## Metabolite differences between flowers and leaves of Vitex negundo (negative-mode LC-MS)

Flowers were compared with leaves from the same field-grown Vitex negundo plants, a medicinal shrub whose leaves are its best-studied part. Fresh tissue was extracted in cold methanol/acetonitrile/water and analysed by reversed-phase LC-MS/MS in negative ion mode. Compound names are putative library annotations.

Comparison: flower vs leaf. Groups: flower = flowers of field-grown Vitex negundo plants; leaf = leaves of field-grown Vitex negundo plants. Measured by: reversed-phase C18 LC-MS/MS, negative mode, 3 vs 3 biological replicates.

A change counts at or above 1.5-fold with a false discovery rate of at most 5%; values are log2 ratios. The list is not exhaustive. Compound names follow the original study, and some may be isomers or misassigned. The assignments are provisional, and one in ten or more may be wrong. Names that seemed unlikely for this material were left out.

Of 75 compounds compared, 25 were higher and 26 lower in “flower” than in “leaf”.

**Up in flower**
• PI 34:2; +6.1, 3/3 agree, q=0.0004
• PI 34:1; +4.8, 3/3 agree, q=0.001
• 4-Hydroxybenzoic acid glucoside; +4.0, 3/3 agree, q=0.0007
• Coumaroylquinic acid; +3.1, 3/3 agree, q=0.002
• FA 18:1;O3; +2.7, 3/3 agree, q=0.004
• PE 36:4; +2.4, 3/3 agree, q=0.0007
• Gluconic acid; +2.4, 3/3 agree, q=0.0007
• Malic acid; +2.4, 3/3 agree, q=0.002
• 3,5-Dicaffeoylquinic acid; +2.3, 3/3 agree, q=0.004
• Aspartic acid; +2.2, 3/3 agree, q=0.003
• Apigenin 7-glucuronide; +2.2, 3/3 agree, q=0.001
• Apigenin 7-glucoside; +2.1, 3/3 agree, q=0.002
• Phenylalanine; +2.1, 3/3 agree, q=0.0007
• Kaempferol; +1.7, 3/3 agree, q=0.0009
• Cirsimaritin; +1.5, 3/3 agree, q=0.004
• LPE 16:0; +1.1, 3/3 agree, q=0.004
• LPE 18:2; +1.0, 3/3 agree, q=0.02
• Glucose 1-phosphate; +1.0, 3/3 agree, q=0.01
• Ursolic acid; +1.0, 3/3 agree, q=0.006
• Glutamic acid; +0.8, 3/3 agree, q=0.02
• 9-HODE; +0.8, 3/3 agree, q=0.005
• Palmitic acid; +0.8, 3/3 agree, q=0.009
• Asparagine; +0.7, 3/3 agree, q=0.02
• PG 34:2; +0.7, 3/3 agree, q=0.008
• Azelaic acid; +0.7, 3/3 agree, q=0.006

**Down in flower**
• 6'-O-p-Hydroxybenzoylmussaenosidic acid; -11.6, 3/3 agree, q=3e-05
• Mussaenosidic acid; -8.3, 3/3 agree, q=8e-05
• Neochlorogenic acid; -7.2, 3/3 agree, q=0.01
• DGMG 18:3; -5.2, 3/3 agree, q=0.0002
• Isoquercitrin; -4.2, 3/3 agree, q=0.0004
• Isoorientin; -3.9, 3/3 agree, q=0.0005
• Vanillic acid; -3.3, 3/3 agree, q=0.003
• 4-Hydroxycinnamic acid; -3.3, 3/3 agree, q=0.0007
• Aucubin; -3.3, 3/3 agree, q=0.004
• Luteolin 7-glucuronide; -3.2, 3/3 agree, q=0.0004
• 3-O-Feruloylquinic acid; -2.6, 3/3 agree, q=0.0007
• Isochlorogenic acid B; -2.5, 3/3 agree, q=0.004
• 5-O-Feruloylquinic acid; -2.5, 3/3 agree, q=0.003
• Agnuside; -2.5, 3/3 agree, q=0.0007
• 9-HOTrE; -2.2, 3/3 agree, q=0.0009
• Raffinose; -2.0, 3/3 agree, q=0.004
• PE 36:2; -1.8, 3/3 agree, q=0.008
• Caffeoylquinic acid; -1.7, 3/3 agree, q=0.002
• Hispidulin; -1.7, 3/3 agree, q=0.002
• 4-Hydroxybenzoic acid; -1.6, 3/3 agree, q=0.04
• Chlorogenic acid; -1.6, 3/3 agree, q=0.005
• PG 34:3; -1.5, 3/3 agree, q=0.004
• LPC 18:3; -1.2, 3/3 agree, q=0.005
• LPE 18:1; -1.1, 3/3 agree, q=0.009
• 4,5-Dicaffeoylquinic acid; -1.0, 3/3 agree, q=0.02
• Isovitexin; -0.9, 3/3 agree, q=0.01

Leaves contain far more of the iridoids 6'-O-p-hydroxybenzoylmussaenosidic acid and mussaenosidic acid, along with the galactolipid DGMG 18:3 and flavonoid glycosides such as isoquercitrin, isoorientin and luteolin 7-glucuronide. Flowers are higher in phosphatidylinositols (PI 34:2, PI 34:1) and in apigenin 7-glucuronide and apigenin 7-glucoside. The comparison reflects whole organs with very different cell types, including photosynthetic tissue on the leaf side.